# Time course of metabolites in Nicotiana tabacum filler leaves during solid-state fermentation with Enterobacter hormaechei

Tobacco filler leaves were sprayed with Enterobacter hormaechei and sealed for fermentation at 30 °C and 70% humidity. They were sampled at 0, 6, 18, 24 and 72 h, alongside water-sprayed control leaves. Extracts were derivatized and profiled by gas chromatography–time-of-flight mass spectrometry. Such fermentations are used to modify tobacco composition and aroma.

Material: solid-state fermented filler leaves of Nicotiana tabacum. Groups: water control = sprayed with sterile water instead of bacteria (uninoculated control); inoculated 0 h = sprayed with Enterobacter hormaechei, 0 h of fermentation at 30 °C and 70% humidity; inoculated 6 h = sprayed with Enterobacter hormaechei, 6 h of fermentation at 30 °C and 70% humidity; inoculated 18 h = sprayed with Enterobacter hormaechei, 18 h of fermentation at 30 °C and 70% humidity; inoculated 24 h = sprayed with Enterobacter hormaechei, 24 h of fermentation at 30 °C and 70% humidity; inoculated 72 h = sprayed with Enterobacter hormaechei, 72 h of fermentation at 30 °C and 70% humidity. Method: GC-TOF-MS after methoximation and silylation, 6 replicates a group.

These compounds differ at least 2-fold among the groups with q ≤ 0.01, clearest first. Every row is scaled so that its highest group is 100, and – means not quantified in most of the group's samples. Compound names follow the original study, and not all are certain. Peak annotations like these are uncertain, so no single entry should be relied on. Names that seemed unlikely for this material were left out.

| name | water control | inoculated 0 h | inoculated 6 h | inoculated 18 h | inoculated 24 h | inoculated 72 h |
| --- | --- | --- | --- | --- | --- | --- |
| Phenylalanine | 100 | 59 | 21 | 17 | 15 | 15 |
| Threonine | 100 | 62 | 39 | 28 | 22 | 24 |
| Valine | 100 | 54 | 41 | 31 | 30 | 25 |
| Isoleucine | 100 | 72 | 52 | 33 | 28 | 34 |
| 4-Hydroxybenzoic acid | 100 | 62 | 29 | 29 | 28 | 29 |

Phenylalanine, threonine, valine, isoleucine and 4-hydroxybenzoic acid are highest in the water-sprayed control. They are already lower right after inoculation and lower still by 18–72 h, consistent with uptake of free amino acids during fermentation. The control's sampling time is not clearly stated, and only one uninoculated group is included, so leaf-intrinsic changes cannot be fully separated from bacterial effects.